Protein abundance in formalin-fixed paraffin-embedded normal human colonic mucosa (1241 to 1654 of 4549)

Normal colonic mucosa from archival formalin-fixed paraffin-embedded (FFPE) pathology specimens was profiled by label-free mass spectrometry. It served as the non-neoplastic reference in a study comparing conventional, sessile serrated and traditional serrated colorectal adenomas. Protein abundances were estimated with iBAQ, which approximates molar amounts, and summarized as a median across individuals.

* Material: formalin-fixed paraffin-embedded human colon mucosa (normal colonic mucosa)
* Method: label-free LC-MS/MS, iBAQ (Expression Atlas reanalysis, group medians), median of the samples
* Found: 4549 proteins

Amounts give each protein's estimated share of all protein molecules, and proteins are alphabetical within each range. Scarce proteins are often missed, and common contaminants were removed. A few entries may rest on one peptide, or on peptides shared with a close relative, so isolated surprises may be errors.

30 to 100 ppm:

| gene | accession | description |
| --- | --- | --- |
| ABCE1 | P61221 | ATP-binding cassette sub-family E member 1 |
| ABHD10 | Q9NUJ1 | Palmitoyl-protein thioesterase ABHD10, mitochondrial |
| ACBD3 | Q9H3P7 | Golgi resident protein GCP60 |
| ACOT2 | P49753 | Acyl-coenzyme A thioesterase 2, mitochondrial |
| ACOT7 | O00154 | Cytosolic acyl coenzyme A thioester hydrolase |
| ACOT9 | Q9Y305 | Acyl-coenzyme A thioesterase 9, mitochondrial |
| ACOX1 | Q15067 | Peroxisomal acyl-coenzyme A oxidase 1 |
| ACSF3 | Q4G176 | Malonate--CoA ligase ACSF3, mitochondrial |
| ACTL6A | O96019 | Actin-like protein 6A |
| ACY1 | Q03154 | Aminoacylase-1 |
| ADRM1 | Q16186 | Proteasomal ubiquitin receptor ADRM1 |
| ADSL | P30566 | Adenylosuccinate lyase |
| AHSA1 | O95433 | Activator of 90 kDa heat shock protein ATPase homolog 1 |
| ALDH16A1 | Q8IZ83 | Aldehyde dehydrogenase family 16 member A1 |
| ALDH5A1 | P51649 | Succinate-semialdehyde dehydrogenase, mitochondrial |
| AMBP | P02760 | Protein AMBP |
| ANPEP | P15144 | Aminopeptidase N |
| ANXA13 | P27216 | Annexin A13 |
| AOC1 | P19801 | Diamine oxidase [copper-containing] |
| AP1S1 | P61966 | AP-1 complex subunit sigma-1A |
| APOC3 | P02656 | Apolipoprotein C-III |
| APOH | P02749 | Beta-2-glycoprotein 1 |
| ARL8B | Q9NVJ2 | ADP-ribosylation factor-like protein 8B |
| ARPC5L | Q9BPX5 | Actin-related protein 2/3 complex subunit 5-like protein |
| ATAD3A | Q9NVI7 | ATPase family AAA domain-containing protein 3A |
| ATG3 | Q9NT62 | Ubiquitin-like-conjugating enzyme ATG3 |
| ATP12A | P54707 | Potassium-transporting ATPase alpha chain 2 |
| ATP6V0D1 | P61421 | V-type proton ATPase subunit d 1 |
| ATP6V1F | Q16864 | V-type proton ATPase subunit F |
| ATP6V1G1 | O75348 | V-type proton ATPase subunit G 1 |
| ATP8B1 | O43520 | Phospholipid-transporting ATPase IC |
| AZGP1 | P25311 | Zinc-alpha-2-glycoprotein |
| BET1L | Q9NYM9 | BET1-like protein |
| BLVRA | P53004 | Biliverdin reductase A |
| BRI3BP | Q8WY22 | BRI3-binding protein |
| BROX | Q5VW32 | BRO1 domain-containing protein BROX |
| BSG | P35613 | Basigin |
| BZW2 | Q9Y6E2 | eIF5-mimic protein 1 |
| C11orf54 | Q9H0W9 | Ester hydrolase C11orf54 |
| CA12 | O43570 | Carbonic anhydrase 12 |
| CAB39 | Q9Y376 | Calcium-binding protein 39 |
| CALU | O43852 | Calumenin |
| CASP3 | P42574 | Caspase-3 |
| CASP6 | P55212 | Caspase-6 |
| CCDC47 | Q96A33 | PAT complex subunit CCDC47 |
| CD14 | P08571 | Monocyte differentiation antigen CD14 |
| CD2AP | Q9Y5K6 | CD2-associated protein |
| CDIPT | O14735 | CDP-diacylglycerol--inositol 3-phosphatidyltransferase |
| CDK5RAP3 | Q96JB5 | CDK5 regulatory subunit-associated protein 3 |
| CDV3 | Q9UKY7 | Protein CDV3 homolog |
| CHCHD2 | Q9Y6H1 | Coiled-coil-helix-coiled-coil-helix domain-containing protein 2 |
| CHDH | Q8NE62 | Choline dehydrogenase, mitochondrial |
| CHID1 | Q9BWS9 | Chitinase domain-containing protein 1 |
| CHMP1A | Q9HD42 | Charged multivesicular body protein 1a |
| CHMP1B | Q7LBR1 | Charged multivesicular body protein 1b |
| CIAO2A | Q9H5X1 | Cytosolic iron-sulfur assembly component 2A |
| CISD2 | Q8N5K1 | CDGSH iron-sulfur domain-containing protein 2 |
| CLCA4 | Q14CN2 | Calcium-activated chloride channel regulator 4 |
| CMA1 | P23946 | Chymase |
| COA6 | Q5JTJ3 | Cytochrome c oxidase assembly factor 6 homolog |
| COASY | Q13057 | Bifunctional coenzyme A synthase |
| COLGALT1 | Q8NBJ5 | Procollagen galactosyltransferase 1 |
| COMT | P21964 | Catechol O-methyltransferase |
| COPS4 | Q9BT78 | COP9 signalosome complex subunit 4 |
| COQ9 | O75208 | Ubiquinone biosynthesis protein COQ9, mitochondrial |
| CP | P00450 | Ceruloplasmin |
| CPSF7 | Q8N684 | Cleavage and polyadenylation specificity factor subunit 7 |
| CPVL | Q9H3G5 | Probable serine carboxypeptidase CPVL |
| CREB1 | P16220 | Cyclic AMP-responsive element-binding protein 1 |
| CRK | P46108 | Adapter molecule crk |
| CROCC | Q5TZA2 | Rootletin |
| CSDE1 | O75534 | Cold shock domain-containing protein E1 |
| CTBP1 | Q13363 | C-terminal-binding protein 1 |
| CYBRD1 | Q53TN4 | Plasma membrane ascorbate-dependent reductase CYBRD1 |
| CYP2S1 | Q96SQ9 | Cytochrome P450 2S1 |
| DAP3 | P51398 | Small ribosomal subunit protein mS29 |
| DDRGK1 | Q96HY6 | DDRGK domain-containing protein 1 |
| DENR | O43583 | Density-regulated protein |
| DERA | Q9Y315 | Deoxyribose-phosphate aldolase |
| DGLUCY | Q7Z3D6 | D-glutamate cyclase, mitochondrial |
| DHRS9 | Q9BPW9 | Dehydrogenase/reductase SDR family member 9 |
| DKC1 | O60832 | H/ACA ribonucleoprotein complex subunit DKC1 |
| DNAJA2 | O60884 | DnaJ homolog subfamily A member 2 |
| DNPH1 | O43598 | 5-hydroxymethyl-dUMP N-hydrolase |
| DPP3 | Q9NY33 | Dipeptidyl peptidase 3 |
| DRAP1 | Q14919 | Dr1-associated corepressor |
| DRG1 | Q9Y295 | Developmentally-regulated GTP-binding protein 1 |
| DSP | P15924 | Desmoplakin |
| DUSP23 | Q9BVJ7 | Dual specificity protein phosphatase 23 |
| DUSP3 | P51452 | Dual specificity protein phosphatase 3 |
| DUT | P33316 | Deoxyuridine 5'-triphosphate nucleotidohydrolase, mitochondrial |
| DYNC1I2 | Q13409 | Cytoplasmic dynein 1 intermediate chain 2 |
| DYNC1LI2 | O43237 | Cytoplasmic dynein 1 light intermediate chain 2 |
| EEF1E1 | O43324 | Eukaryotic translation elongation factor 1 epsilon-1 |
| EFTUD2 | Q15029 | 116 kDa U5 small nuclear ribonucleoprotein component |
| EHHADH | Q08426 | Peroxisomal bifunctional enzyme |
| ENOPH1 | Q9UHY7 | Enolase-phosphatase E1 |
| ENSA | O43768 | Alpha-endosulfine |
| ENTPD5 | O75356 | Nucleoside diphosphate phosphatase ENTPD5 |
| EPB41 | P11171 | Protein 4.1 |
| EPHX2 | P34913 | Bifunctional epoxide hydrolase 2 |
| EPS8 | Q12929 | Epidermal growth factor receptor kinase substrate 8 |
| EPS8L2 | Q9H6S3 | Epidermal growth factor receptor kinase substrate 8-like protein 2 |
| ERAP1 | Q9NZ08 | Endoplasmic reticulum aminopeptidase 1 |
| ERMP1 | Q7Z2K6 | Endoplasmic reticulum metallopeptidase 1 |
| EWSR1 | Q01844 | RNA-binding protein EWS |
| F2 | P00734 | Prothrombin |
| FAH | P16930 | Fumarylacetoacetase |
| FAHD1 | Q6P587 | Oxaloacetate tautomerase FAHD1, mitochondrial |
| FAM120A | Q9NZB2 | Constitutive coactivator of PPAR-gamma-like protein 1 |
| FBLN5 | Q9UBX5 | Fibulin-5 |
| FCGRT | P55899 | IgG receptor FcRn large subunit p51 |
| FDXR | P22570 | NADPH:adrenodoxin oxidoreductase, mitochondrial |
| FEN1 | P39748 | Flap endonuclease 1 |
| GAR1 | Q9NY12 | H/ACA ribonucleoprotein complex subunit 1 |
| GARS1 | P41250 | Glycine--tRNA ligase |
| GCLC | P48506 | Glutamate--cysteine ligase catalytic subunit |
| GCN1 | Q92616 | Stalled ribosome sensor GCN1 |
| GDPD3 | Q7L5L3 | Lysophospholipase D GDPD3 |
| GFM1 | Q96RP9 | Elongation factor G, mitochondrial |
| GLB1 | P16278 | Beta-galactosidase |
| GLRX5 | Q86SX6 | Glutaredoxin-related protein 5, mitochondrial |
| GNA13 | Q14344 | Guanine nucleotide-binding protein subunit alpha-13 |
| GNAS | ENSG00000087460 |  |
| GNB2 | P62879 | Guanine nucleotide-binding protein G(I)/G(S)/G(T) subunit beta-2 |
| GNPDA1 | P46926 | Glucosamine-6-phosphate deaminase 1 |
| GOLT1B | Q9Y3E0 | Vesicle transport protein GOT1B |
| GORASP2 | Q9H8Y8 | Golgi reassembly-stacking protein 2 |
| GPS1 | Q13098 | COP9 signalosome complex subunit 1 |
| GPX3 | P22352 | Glutathione peroxidase 3 |
| GRB2 | P62993 | Growth factor receptor-bound protein 2 |
| GRPEL1 | Q9HAV7 | GrpE protein homolog 1, mitochondrial |
| GSPT1 | P15170 | Eukaryotic peptide chain release factor GTP-binding subunit ERF3A |
| GYG1 | P46976 | Glycogenin-1 |
| HAGH | Q16775 | Hydroxyacylglutathione hydrolase, mitochondrial |
| HDAC1 | Q13547 | Histone deacetylase 1 |
| HINT2 | Q9BX68 | Adenosine 5'-monophosphoramidase HINT2 |
| HK2 | P52789 | Hexokinase-2 |
| HNMT | P50135 | Histamine N-methyltransferase |
| HNRNPH2 | P55795 | Heterogeneous nuclear ribonucleoprotein H2 |
| HNRNPUL1 | Q9BUJ2 | Heterogeneous nuclear ribonucleoprotein U-like protein 1 |
| HS1BP3 | Q53T59 | HCLS1-binding protein 3 |
| HSD17B2 | P37059 | 17-beta-hydroxysteroid dehydrogenase type 2 |
| HSPG2 | P98160 | Basement membrane-specific heparan sulfate proteoglycan core protein |
| HSPH1 | Q92598 | Heat shock protein 105 kDa |
| IARS1 | P41252 | Isoleucine--tRNA ligase, cytoplasmic |
| IBA57 | Q5T440 | Iron-sulfur cluster assembly factor IBA57, mitochondrial |
| IDH3B | O43837 | Isocitrate dehydrogenase [NAD] subunit beta, mitochondrial |
| IDH3G | P51553 | Isocitrate dehydrogenase [NAD] subunit gamma, mitochondrial |
| IGFBP2 | P18065 | Insulin-like growth factor-binding protein 2 |
| ILVBL | A1L0T0 | 2-hydroxyacyl-CoA lyase 2 |
| IMPA1 | P29218 | Inositol monophosphatase 1 |
| IMUP | Q9GZP8 | Immortalization up-regulated protein |
| INF2 | Q27J81 | Inverted formin-2 |
| ITGB4 | P16144 | Integrin beta-4 |
| ITGB6 | P18564 | Integrin beta-6 |
| ITIH1 | P19827 | Inter-alpha-trypsin inhibitor heavy chain H1 |
| ITIH4 | Q14624 | Inter-alpha-trypsin inhibitor heavy chain H4 |
| KHDRBS1 | Q07666 | KH domain-containing, RNA-binding, signal transduction-associated protein 1 |
| KLC4 | Q9NSK0 | Kinesin light chain 4 |
| KPNA3 | O00505 | Importin subunit alpha-4 |
| KTN1 | Q86UP2 | Kinectin |
| LAMTOR5 | O43504 | Ragulator complex protein LAMTOR5 |
| LANCL1 | O43813 | Glutathione S-transferase LANCL1 |
| LARS1 | Q9P2J5 | Leucine--tRNA ligase, cytoplasmic |
| LEMD2 | Q8NC56 | LEM domain-containing protein 2 |
| LHPP | Q9H008 | Phospholysine phosphohistidine inorganic pyrophosphate phosphatase |
| LIMS1 | P48059 | LIM and senescent cell antigen-like-containing domain protein 1 |
| LLGL2 | Q6P1M3 | LLGL scribble cell polarity complex component 2 |
| LMOD1 | P29536 | Leiomodin-1 |
| LNPK | Q9C0E8 | Endoplasmic reticulum junction formation protein lunapark |
| LPCAT3 | Q6P1A2 | Lysophospholipid acyltransferase 5 |
| LRRFIP1 | Q32MZ4 | Leucine-rich repeat flightless-interacting protein 1 |
| LSM8 | O95777 | U6 snRNA-associated Sm-like protein LSm8 |
| LUC7L3 | O95232 | Luc7-like protein 3 |
| LYRM7 | Q5U5X0 | Complex III assembly factor LYRM7 |
| MAGOHB | Q96A72 | Protein mago nashi homolog 2 |
| MAP7 | Q14244 | Ensconsin |
| MAPK13 | O15264 | Mitogen-activated protein kinase 13 |
| MARS1 | P56192 | Methionine--tRNA ligase, cytoplasmic |
| MCU | Q8NE86 | Calcium uniporter protein, mitochondrial |
| MECP2 | P51608 | Methyl-CpG-binding protein 2 |
| MIX23 | Q4VC31 | Protein MIX23 |
| MMAB | Q96EY8 | Corrinoid adenosyltransferase MMAB |
| MMUT | P22033 | Methylmalonyl-CoA mutase, mitochondrial |
| MRPL20 | Q9BYC9 | Large ribosomal subunit protein bL20m |
| MRPL22 | Q9NWU5 | Large ribosomal subunit protein uL22m |
| MRPL27 | Q9P0M9 | Large ribosomal subunit protein bL27m |
| MRPL3 | P09001 | Large ribosomal subunit protein uL3m |
| MRPL34 | Q9BQ48 | Large ribosomal subunit protein bL34m |
| MRPL37 | Q9BZE1 | Large ribosomal subunit protein mL37 |
| MRPL38 | Q96DV4 | Large ribosomal subunit protein mL38 |
| MRPL41 | Q8IXM3 | Large ribosomal subunit protein mL41 |
| MRPL44 | Q9H9J2 | Large ribosomal subunit protein mL44 |
| MRPL47 | Q9HD33 | Large ribosomal subunit protein uL29m |
| MRPL50 | Q8N5N7 | Large ribosomal subunit protein mL50 |
| MRPL57 | Q9BQC6 | Large ribosomal subunit protein mL63 |
| MRPL58 | Q14197 | Large ribosomal subunit protein mL62 |
| MRPS14 | O60783 | Small ribosomal subunit protein uS14m |
| MRPS21 | P82921 | Small ribosomal subunit protein bS21m |
| MRPS23 | Q9Y3D9 | Small ribosomal subunit protein mS23 |
| MRPS24 | Q96EL2 | Small ribosomal subunit protein uS3m |
| MRPS34 | P82930 | Small ribosomal subunit protein mS34 |
| MRPS7 | Q9Y2R9 | Small ribosomal subunit protein uS7m |
| MRRF | Q96E11 | Ribosome-recycling factor, mitochondrial |
| MUC13 | Q9H3R2 | Mucin-13 |
| MVB12A | Q96EY5 | Multivesicular body subunit 12A |
| NAA50 | Q9GZZ1 | N-alpha-acetyltransferase 50 |
| NACA | ENSG00000196531 |  |
| NCKAP1 | Q9Y2A7 | Nck-associated protein 1 |
| NCLN | Q969V3 | BOS complex subunit NCLN |
| NDRG2 | Q9UN36 | Protein NDRG2 |
| NDUFA10 | O95299 | NADH dehydrogenase [ubiquinone] 1 alpha subcomplex subunit 10, mitochondrial |
| NDUFA8 | P51970 | NADH dehydrogenase [ubiquinone] 1 alpha subcomplex subunit 8 |
| NDUFAB1 | O14561 | Acyl carrier protein, mitochondrial |
| NDUFB6 | O95139 | NADH dehydrogenase [ubiquinone] 1 beta subcomplex subunit 6 |
| NDUFS6 | O75380 | NADH dehydrogenase [ubiquinone] iron-sulfur protein 6, mitochondrial |
| NDUFS7 | O75251 | NADH dehydrogenase [ubiquinone] iron-sulfur protein 7, mitochondrial |
| NIPSNAP2 | O75323 | Protein NipSnap homolog 2 |
| NIPSNAP3A | Q9UFN0 | Protein NipSnap homolog 3A |
| NOP58 | Q9Y2X3 | Nucleolar protein 58 |
| NPTN | Q9Y639 | Neuroplastin |
| NUDCD2 | Q8WVJ2 | NudC domain-containing protein 2 |
| OXCT1 | P55809 | Succinyl-CoA:3-ketoacid coenzyme A transferase 1, mitochondrial |
| PAFAH1B1 | P43034 | Platelet-activating factor acetylhydrolase IB subunit beta |
| PAFAH1B3 | Q15102 | Platelet-activating factor acetylhydrolase IB subunit alpha1 |
| PAIP1 | Q9H074 | Polyadenylate-binding protein-interacting protein 1 |
| PAK2 | Q13177 | Serine/threonine-protein kinase PAK 2 |
| PBDC1 | Q9BVG4 | Protein PBDC1 |
| PBLD | P30039 | Phenazine biosynthesis-like domain-containing protein |
| PCNP | Q8WW12 | PEST proteolytic signal-containing nuclear protein |
| PDLIM3 | Q53GG5 | PDZ and LIM domain protein 3 |
| PDLIM5 | Q96HC4 | PDZ and LIM domain protein 5 |
| PEF1 | Q9UBV8 | Peflin |
| PFDN4 | Q9NQP4 | Prefoldin subunit 4 |
| PFDN5 | Q99471 | Prefoldin subunit 5 |
| PFKFB2 | O60825 | 6-phosphofructo-2-kinase/fructose-2,6-bisphosphatase 2 |
| PGAM5 | Q96HS1 | Serine/threonine-protein phosphatase PGAM5, mitochondrial |
| PHGDH | O43175 | D-3-phosphoglycerate dehydrogenase |
| PITHD1 | Q9GZP4 | PITH domain-containing protein 1 |
| PKP2 | Q99959 | Plakophilin-2 |
| PKP3 | Q9Y446 | Plakophilin-3 |
| PMPCA | Q10713 | Mitochondrial-processing peptidase subunit alpha |
| PMPCB | O75439 | Mitochondrial-processing peptidase subunit beta |
| POLR2E | P19388 | DNA-directed RNA polymerases I, II, and III subunit RPABC1 |
| POSTN | Q15063 | Periostin |
| PPIF | P30405 | Peptidyl-prolyl cis-trans isomerase F, mitochondrial |
| PPIL1 | Q9Y3C6 | Peptidyl-prolyl cis-trans isomerase-like 1 |
| PPIL3 | Q9H2H8 | Peptidyl-prolyl cis-trans isomerase-like 3 |
| PPME1 | Q9Y570 | Protein phosphatase methylesterase 1 |
| PPP1CB | P62140 | Serine/threonine-protein phosphatase PP1-beta catalytic subunit |
| PPP1CC | P36873 | Serine/threonine-protein phosphatase PP1-gamma catalytic subunit |
| PPP3CB | P16298 | Serine/threonine-protein phosphatase 2B catalytic subunit beta isoform |
| PRG2 | P13727 | Bone marrow proteoglycan |
| PRKAG1 | P54619 | 5'-AMP-activated protein kinase subunit gamma-1 |
| PRKRA | O75569 | Interferon-inducible double-stranded RNA-dependent protein kinase activator A |
| PRMT5 | O14744 | Protein arginine N-methyltransferase 5 |
| PSMC1 | P62191 | 26S proteasome regulatory subunit 4 |
| PSMD1 | Q99460 | 26S proteasome non-ATPase regulatory subunit 1 |
| PSMD12 | O00232 | 26S proteasome non-ATPase regulatory subunit 12 |
| PSMD7 | P51665 | 26S proteasome non-ATPase regulatory subunit 7 |
| PSMD9 | O00233 | 26S proteasome non-ATPase regulatory subunit 9 |
| PSMF1 | Q92530 | Proteasome inhibitor PI31 subunit |
| PTP4A2 | Q12974 | Protein tyrosine phosphatase type IVA 2 |
| PTPN6 | P29350 | Tyrosine-protein phosphatase non-receptor type 6 |
| PYCR1 | P32322 | Pyrroline-5-carboxylate reductase 1, mitochondrial |
| PYM1 | Q9BRP8 | Partner of Y14 and mago |
| QPRT | Q15274 | Nicotinate-nucleotide pyrophosphorylase [carboxylating] |
| QSOX1 | O00391 | Sulfhydryl oxidase 1 |
| RAB3D | O95716 | Ras-related protein Rab-3D |
| RABAC1 | Q9UI14 | Prenylated Rab acceptor protein 1 |
| RALA | P11233 | Ras-related protein Ral-A |
| RALGAPA2 | Q2PPJ7 | Ral GTPase-activating protein subunit alpha-2 |
| RANGAP1 | P46060 | Ran GTPase-activating protein 1 |
| RBBP4 | Q09028 | Histone-binding protein RBBP4 |
| RBM3 | P98179 | RNA-binding protein 3 |
| RBM47 | A0AV96 | RNA-binding protein 47 |
| RDH11 | Q8TC12 | Retinol dehydrogenase 11 |
| REG4 | Q9BYZ8 | Regenerating islet-derived protein 4 |
| REXO2 | Q9Y3B8 | Oligoribonuclease, mitochondrial |
| RHEB | Q15382 | GTP-binding protein Rheb |
| RIDA | P52758 | 2-iminobutanoate/2-iminopropanoate deaminase |
| RNPS1 | Q15287 | RNA-binding protein with serine-rich domain 1 |
| RPA1 | P27694 | Replication protein A 70 kDa DNA-binding subunit |
| RPS6KA3 | P51812 | Ribosomal protein S6 kinase alpha-3 |
| RSL1D1 | O76021 | Ribosomal L1 domain-containing protein 1 |
| SAA4 | P35542 | Serum amyloid A-4 protein |
| SAFB | Q15424 | Scaffold attachment factor B1 |
| SAR1B | Q9Y6B6 | Small COPII coat GTPase SAR1B |
| SCFD1 | Q8WVM8 | Sec1 family domain-containing protein 1 |
| SCGN | O76038 | Secretagogin |
| SDC1 | P18827 | Syndecan-1 |
| SDCBP | O00560 | Syntenin-1 |
| SEC23A | Q15436 | Protein transport protein Sec23A |
| SEC23B | Q15437 | Protein transport protein Sec23B |
| SEC24C | P53992 | Protein transport protein Sec24C |
| SELENOH | Q8IZQ5 | Selenoprotein H |
| SERF2 | P84101 | Small EDRK-rich factor 2 |
| SERPINB9 | P50453 | Serpin B9 |
| SF1 | Q15637 | Splicing factor 1 |
| SF3A1 | Q15459 | Splicing factor 3A subunit 1 |
| SF3A3 | Q12874 | Splicing factor 3A subunit 3 |
| SH3BP1 | Q9Y3L3 | SH3 domain-binding protein 1 |
| SH3GL1 | Q99961 | Endophilin-A2 |
| SH3KBP1 | Q96B97 | SH3 domain-containing kinase-binding protein 1 |
| SIGMAR1 | Q99720 | Sigma non-opioid intracellular receptor 1 |
| SLC25A12 | O75746 | Electrogenic aspartate/glutamate antiporter SLC25A12, mitochondrial |
| SLC25A20 | O43772 | Mitochondrial carnitine/acylcarnitine carrier protein |
| SMAP1 | Q8IYB5 | Stromal membrane-associated protein 1 |
| SMIM20 | Q8N5G0 | Small integral membrane protein 20 |
| SNRNP200 | O75643 | U5 small nuclear ribonucleoprotein 200 kDa helicase |
| SNX1 | Q13596 | Sorting nexin-1 |
| SNX6 | Q9UNH7 | Sorting nexin-6 |
| SNX9 | Q9Y5X1 | Sorting nexin-9 |
| SRP54 | P61011 | Signal recognition particle subunit SRP54 |
| SRP68 | Q9UHB9 | Signal recognition particle subunit SRP68 |
| SRP72 | O76094 | Signal recognition particle subunit SRP72 |
| SRP9 | P49458 | Signal recognition particle 9 kDa protein |
| STRAP | Q9Y3F4 | Serine-threonine kinase receptor-associated protein |
| STT3B | Q8TCJ2 | Dolichyl-diphosphooligosaccharide--protein glycosyltransferase subunit STT3B |
| SUGT1 | Q9Y2Z0 | Protein SGT1 homolog |
| SUMF2 | Q8NBJ7 | Inactive C-alpha-formylglycine-generating enzyme 2 |
| SUPT16H | Q9Y5B9 | FACT complex subunit SPT16 |
| TBCB | Q99426 | Tubulin-folding cofactor B |
| TCEA1 | P23193 | Transcription elongation factor A protein 1 |
| TFF3 | Q07654 | Trefoil factor 3 |
| THRAP3 | Q9Y2W1 | Thyroid hormone receptor-associated protein 3 |
| THYN1 | Q9P016 | Thymocyte nuclear protein 1 |
| TIMM44 | O43615 | Mitochondrial import inner membrane translocase subunit TIM44 |
| TIMM50 | Q3ZCQ8 | Mitochondrial import inner membrane translocase subunit TIM50 |
| TIMM8A | O60220 | Mitochondrial import inner membrane translocase subunit Tim8 A |
| TIMM8B | Q9Y5J9 | Mitochondrial import inner membrane translocase subunit Tim8 B |
| TKFC | Q3LXA3 | Triokinase/FMN cyclase |
| TM9SF2 | Q99805 | Transmembrane 9 superfamily member 2 |
| TM9SF3 | Q9HD45 | Transmembrane 9 superfamily member 3 |
| TM9SF4 | Q92544 | Transmembrane 9 superfamily member 4 |
| TMA7 | Q9Y2S6 | Translation machinery-associated protein 7 |
| TMBIM6 | P55061 | Bax inhibitor 1 |
| TMCO1 | Q9UM00 | Calcium load-activated calcium channel |
| TMED4 | Q7Z7H5 | Transmembrane emp24 domain-containing protein 4 |
| TMEM205 | Q6UW68 | Transmembrane protein 205 |
| TMEM43 | Q9BTV4 | Transmembrane protein 43 |
| TMEM45B | Q96B21 | Transmembrane protein 45B |
| TMT1B | Q6UX53 | Thiol S-methyltransferase TMT1B |
| TNPO1 | Q92973 | Transportin-1 |
| TOLLIP | Q9H0E2 | Toll-interacting protein |
| TOM1 | O60784 | Target of Myb1 membrane trafficking protein |
| TOMM20 | Q15388 | Mitochondrial import receptor subunit TOM20 homolog |
| TOP1 | P11387 | DNA topoisomerase 1 |
| TP53I3 | Q53FA7 | Quinone oxidoreductase PIG3 |
| TPP1 | O14773 | Tripeptidyl-peptidase 1 |
| TPR | P12270 | Nucleoprotein TPR |
| TRA2A | Q13595 | Transformer-2 protein homolog alpha |
| TRAM1 | Q15629 | Translocating chain-associated membrane protein 1 |
| TRIR | Q9BQ61 | Telomerase RNA component interacting RNase |
| TRMT112 | Q9UI30 | Multifunctional methyltransferase subunit TRM112-like protein |
| TSG101 | Q99816 | Tumor susceptibility gene 101 protein |
| TXNRD1 | Q16881 | Thioredoxin reductase 1, cytoplasmic |
| UBA2 | Q9UBT2 | SUMO-activating enzyme subunit 2 |
| UBE2V2 | Q15819 | Ubiquitin-conjugating enzyme E2 variant 2 |
| UBQLN1 | Q9UMX0 | Ubiquilin-1 |
| UBXN1 | Q04323 | UBX domain-containing protein 1 |
| UCHL1 | P09936 | Ubiquitin carboxyl-terminal hydrolase isozyme L1 |
| UCHL5 | Q9Y5K5 | Ubiquitin carboxyl-terminal hydrolase isozyme L5 |
| UFL1 | O94874 | E3 UFM1-protein ligase 1 |
| UMPS | P11172 | Uridine 5'-monophosphate synthase |
| UPF1 | Q92900 | Regulator of nonsense transcripts 1 |
| UQCRH | P07919 | Cytochrome b-c1 complex subunit 6, mitochondrial |
| VAPB | O95292 | Vesicle-associated membrane protein-associated protein B/C |
| VBP1 | P61758 | Prefoldin subunit 3 |
| VILL | O15195 | Villin-like protein |
| YARS1 | P54577 | Tyrosine--tRNA ligase, cytoplasmic |
| YKT6 | O15498 | Synaptobrevin homolog YKT6 |
| ZMPSTE24 | O75844 | CAAX prenyl protease 1 homolog |
| ZNF207 | O43670 | BUB3-interacting and GLEBS motif-containing protein ZNF207 |

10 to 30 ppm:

| gene | accession | description |
| --- | --- | --- |
| ACP2 | P11117 | Lysosomal acid phosphatase |
| AGMAT | Q9BSE5 | Guanidino acid hydrolase, mitochondrial |
| AIP | O00170 | AH receptor-interacting protein |
| APOE | P02649 | Apolipoprotein E |
| C1QC | P02747 | Complement C1q subcomponent subunit C |
| CLPP | Q16740 | ATP-dependent Clp protease proteolytic subunit, mitochondrial |
| DAZAP1 | Q96EP5 | DAZ-associated protein 1 |
| DCTN1 | Q14203 | Dynactin subunit 1 |
| DDX42 | Q86XP3 | ATP-dependent RNA helicase DDX42 |
| DDX46 | Q7L014 | Probable ATP-dependent RNA helicase DDX46 |
| DHRS7B | Q6IAN0 | Dehydrogenase/reductase SDR family member 7B |
| EMC2 | Q15006 | ER membrane protein complex subunit 2 |
| ENY2 | Q9NPA8 | Transcription and mRNA export factor ENY2 |
| ESRP1 | Q6NXG1 | Epithelial splicing regulatory protein 1 |
| FAM136A | Q96C01 | Protein FAM136A |
| IMPA2 | O14732 | Inositol monophosphatase 2 |
| LAGE3 | Q14657 | EKC/KEOPS complex subunit LAGE3 |
| MRPL1 | Q9BYD6 | Large ribosomal subunit protein uL1m |
| MRPL39 | Q9NYK5 | Large ribosomal subunit protein mL39 |
| MRPS16 | Q9Y3D3 | Small ribosomal subunit protein bS16m |
| MRPS6 | P82932 | Small ribosomal subunit protein bS6m |
| MT-ND4 | P03905 | NADH-ubiquinone oxidoreductase chain 4 |
| NAA10 | P41227 | N-alpha-acetyltransferase 10 |
| OPA1 | O60313 | Dynamin-like GTPase OPA1, mitochondrial |
| OSBP | P22059 | Oxysterol-binding protein 1 |
| OTULINL | Q9NUU6 | Inactive ubiquitin thioesterase OTULINL |
| PALLD | Q8WX93 | Palladin |
| RAB35 | Q15286 | Ras-related protein Rab-35 |
| RAB8B | Q92930 | Ras-related protein Rab-8B |
| RO60 | P10155 | RNA-binding protein RO60 |
| SCCPDH | Q8NBX0 | Saccharopine dehydrogenase-like oxidoreductase |
| SCO1 | O75880 | Protein SCO1 homolog, mitochondrial |
| SNX5 | Q9Y5X3 | Sorting nexin-5 |
| THEM6 | Q8WUY1 | Protein THEM6 |
| TPP2 | P29144 | Tripeptidyl-peptidase 2 |
| TTLL12 | Q14166 | Tubulin--tyrosine ligase-like protein 12 |
| UGT1A10 | Q9HAW8 | UDP-glucuronosyltransferase 1A10 |
| VKORC1L1 | Q8N0U8 | Vitamin K epoxide reductase complex subunit 1-like protein 1 |
| YTHDF3 | Q7Z739 | YTH domain-containing family protein 3 |